Positive-mode metabolites in a fluconazole-sensitive Trichosporon asahii strain

Trichosporon asahii is a pathogenic basidiomycete yeast. This fluconazole-sensitive isolate, originally from a giant panda, was grown without drug in yeast extract peptone dextrose (YPD) medium. Harvested cells were extracted in methanol–water and analysed by untargeted reverse-phase LC-MS in positive ion mode.

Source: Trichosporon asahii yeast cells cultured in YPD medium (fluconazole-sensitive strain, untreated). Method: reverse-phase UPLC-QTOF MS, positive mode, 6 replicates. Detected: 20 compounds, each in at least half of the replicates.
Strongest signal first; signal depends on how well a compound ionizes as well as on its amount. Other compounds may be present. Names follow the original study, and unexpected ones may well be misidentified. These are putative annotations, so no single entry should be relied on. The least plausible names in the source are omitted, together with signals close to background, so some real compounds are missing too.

• CAR 2:0
• S-Adenosylmethionine
• CDP-choline
• Pyroglutamic acid
• NMN
• Ornithine
• Lysine
• Cyclo(Leu-Pro)
• Pantothenic acid
• CAR 4:0
• Pro-Phe
• Uracil
• CAR 3:0
• Ile-Gly
• N6-Methyladenosine
• Pro-Val
• Dihydrouridine
• Hypoxanthine
• GDP
• Ser-Leu

Acetylcarnitine (CAR 2:0) and S-adenosylmethionine, the main cellular methyl donor, dominate the ranking. Other short-chain acylcarnitines (C3, C4), the phospholipid precursor CDP-choline and the NAD precursor NMN are also prominent, together with several short dipeptides and the cyclic dipeptide cyclo(Leu-Pro).